Benzaldehyde

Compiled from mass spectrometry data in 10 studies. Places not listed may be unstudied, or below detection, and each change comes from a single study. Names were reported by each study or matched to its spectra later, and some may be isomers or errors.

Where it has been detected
feces (Ailuropoda melanoleuca)  1 study
fruit (Cucumis melo)  1 study
feces (Homo sapiens)  1 study
beer residue (Hordeum vulgare with Triticum dicoccon)  1 study
bud (Lycium barbarum)  1 study
leaf (Medicago truncatula)  1 study
wine (Vitis vinifera with Saccharomyces cerevisiae)  1 study
berry (Vitis vinifera)  1 study
salt marsh sediment (microbial community)  1 study

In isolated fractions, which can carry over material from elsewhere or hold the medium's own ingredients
cultured cells, headspace volatiles (Klebsiella pneumoniae)  1 study